# Polar metabolites across left and right colon tumours of different histology and normal colon in humans (HILIC, positive mode)

Surgical tissue was collected from colorectal cancer patients with left-sided tubular adenocarcinoma, right-sided tubular adenocarcinoma or right-sided mucinous adenocarcinoma, together with normal colon from the same patients. Mucinous adenocarcinoma is a histological subtype in which tumour cells secrete abundant extracellular mucin. It is more common in the right colon. Polar metabolites were measured by HILIC-MS in positive ion mode.

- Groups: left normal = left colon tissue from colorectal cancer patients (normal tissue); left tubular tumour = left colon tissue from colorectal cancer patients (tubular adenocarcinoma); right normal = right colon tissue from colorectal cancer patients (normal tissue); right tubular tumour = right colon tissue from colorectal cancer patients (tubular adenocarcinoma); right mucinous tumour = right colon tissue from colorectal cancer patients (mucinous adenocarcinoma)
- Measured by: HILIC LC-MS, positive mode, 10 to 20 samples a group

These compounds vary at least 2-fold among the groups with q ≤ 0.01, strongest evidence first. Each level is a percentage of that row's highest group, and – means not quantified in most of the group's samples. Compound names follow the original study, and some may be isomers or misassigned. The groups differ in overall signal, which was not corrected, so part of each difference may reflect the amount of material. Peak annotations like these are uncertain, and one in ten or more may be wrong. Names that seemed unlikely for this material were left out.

Compound,left normal,left tubular tumour,right normal,right tubular tumour,right mucinous tumour
N1-Acetylspermidine,13,60,19,59,100
Kynurenine,12,66,27,74,100
Pro-Hyp,16,100,14,84,56
Hypotaurine,22,100,19,67,58
Ala-Asn,22,72,15,78,100
Glycine,34,100,27,62,42
"N1,N8-Diacetylspermidine",16,43,18,41,100
Glycerophosphoinositol,24,100,18,62,67
S-Adenosylmethionine,36,100,17,68,46
His-Tyr,15,41,29,44,100
Argininosuccinic acid,20,100,22,41,82
Ile-Lys,21,83,19,69,100
Gln-Ile,16,56,36,67,100
Gln-Thr,29,100,23,89,87
Leu-Lys,18,63,52,66,100
Ile-Leu,19,58,41,50,100
Thr-Arg,20,30,43,37,100
Ala-Arg,22,55,48,56,100

Most of the varying metabolites are lowest in both normal groups and higher in all three tumour types. The acetylated polyamines N1-acetylspermidine and N1,N8-diacetylspermidine, together with kynurenine, peak in right mucinous tumours. Pro-Hyp, hypotaurine, glycine, S-adenosylmethionine and argininosuccinic acid peak in left tubular tumours. Tumour samples gave higher overall signal than normal tissue, so part of the pattern may reflect their denser cellularity.